Intestinal contents metabolites in nitroglycerin-induced migraine rats treated with flunarizine versus untreated migraine rats

Rats with nitroglycerin-induced migraine either received flunarizine hydrochloride or were left untreated, and their intestinal contents were profiled by untargeted reversed-phase LC-MS in positive ion mode. Flunarizine is a calcium channel blocker with antihistamine activity that is used clinically to prevent migraine. Nitroglycerin acts as a nitric oxide donor that triggers migraine-like pain sensitization in rodents.

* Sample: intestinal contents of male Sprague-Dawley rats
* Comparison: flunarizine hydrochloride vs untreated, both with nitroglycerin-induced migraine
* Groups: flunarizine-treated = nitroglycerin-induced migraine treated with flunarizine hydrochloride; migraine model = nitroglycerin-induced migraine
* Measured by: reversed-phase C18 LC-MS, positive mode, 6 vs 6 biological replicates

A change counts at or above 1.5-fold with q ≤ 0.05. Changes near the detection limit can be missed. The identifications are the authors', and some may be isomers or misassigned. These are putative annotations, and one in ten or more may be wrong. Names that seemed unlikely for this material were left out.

Of 57 compounds tested, 1 was higher and 2 lower in “flunarizine-treated” than in “migraine model”.

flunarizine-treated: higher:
* Flunarizine: 430x, 6/6 agree

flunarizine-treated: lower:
* LPC 17:0: 2.7x, 6/6 agree
* LPC 16:0: 2.7x, 6/6 agree

Flunarizine itself dominates the difference, as expected for the administered drug. Two saturated lysophosphatidylcholines, LPC 16:0 and LPC 17:0, are lower with flunarizine treatment.